# PE P-40:6

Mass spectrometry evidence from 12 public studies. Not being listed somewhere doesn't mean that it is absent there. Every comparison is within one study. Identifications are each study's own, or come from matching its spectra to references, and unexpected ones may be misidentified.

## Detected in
- blood plasma (Homo sapiens)	2 studies
- skeletal muscle (Homo sapiens)	1 study
- heart left ventricle (Homo sapiens)	1 study
- breast milk (Homo sapiens)	1 study
- monocyte-derived macrophages (Homo sapiens with Mycobacterium tuberculosis)	1 study
- gastrocnemius muscle (Mus musculus)	1 study
- C2C12 cells (Mus musculus)	1 study
- heart (Mus musculus)	1 study
- brown adipose tissue (Mus musculus)	1 study
- cerebral cortex (Mus musculus)	1 study

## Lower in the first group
- Scd1 knockout vs wild type, both differentiated for 96 h, in mouse C2C12 cells: 2.3x (n=3)
- Scd1 knockout vs wild type, both differentiated with 10 µM oleic acid, in mouse C2C12 cells: 1.8x (n=3)
- antibody staining plus FACS sorting vs directly pelleted, in thioglycollate-elicited peritoneal macrophages of 12-week-old C57BL/6 mice: 1.9x (n=5)
- FACS sorting vs directly pelleted, in thioglycollate-elicited peritoneal macrophages of 12-week-old C57BL/6 mice: 3.9x (n=5)